## Flavonoid levels across roots, stems, leaves and flowers of Hemerocallis citrina

Roots, stems, leaves and flowers were separated from field-grown Hemerocallis citrina cv. Datonghuanghua, a daylily grown for its edible flower buds, with tissue from fifteen plants pooled. Each part was freeze-dried, extracted with 70% methanol and profiled by widely targeted UPLC-MS/MS for flavonoids. Comparing organs shows where in the plant these antioxidant compounds accumulate.

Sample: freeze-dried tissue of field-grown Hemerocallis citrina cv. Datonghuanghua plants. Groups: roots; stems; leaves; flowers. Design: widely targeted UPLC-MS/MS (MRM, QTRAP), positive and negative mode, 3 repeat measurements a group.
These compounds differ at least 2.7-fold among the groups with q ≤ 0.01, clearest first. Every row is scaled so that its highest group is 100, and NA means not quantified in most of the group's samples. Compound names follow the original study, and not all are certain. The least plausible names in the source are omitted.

Isorhamnetin: roots = <1, stems = 16, leaves = 100, flowers = 6; Luteolin 7-glucoside: roots = <1, stems = 5, leaves = 93, flowers = 100; Isoquercitrin (tentative): roots = <1, stems = 11, leaves = 100, flowers = 5; Kaempferol: roots = <1, stems = 5, leaves = 100, flowers = 28; Quercetin: roots = <1, stems = 7, leaves = 100, flowers = 2; Quercitrin: roots = <1, stems = 5, leaves = 100, flowers = 4; Catechin: roots = 1, stems = 10, leaves = 100, flowers = 3; Apigenin: roots = 13, stems = 100, leaves = 40, flowers = 11; Luteolin: roots = 56, stems = 82, leaves = 100, flowers = 29.

Most of these flavonoids peak in leaves, including isorhamnetin, quercetin, kaempferol, quercitrin and catechin. Luteolin 7-glucoside peaks in flowers, with leaves nearly as high, and apigenin is highest in stems. Roots carry very little of most of them, apart from luteolin. Because one pooled harvest was sampled and the three replicates are repeat extractions of it, the profile reflects organ differences in a single batch of plants.